TG 18:2_32:3

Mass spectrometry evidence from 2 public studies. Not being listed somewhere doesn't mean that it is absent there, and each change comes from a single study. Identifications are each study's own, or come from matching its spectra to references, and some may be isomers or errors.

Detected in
  breast cancer cell lines (Homo sapiens)  1 study
  EO771 cells (Mus musculus)  1 study

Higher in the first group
  mouse EO771 breast cancer cells; palmitoleic acid (5 µM, 2 days) vs DMSO: 1.8× (n=3)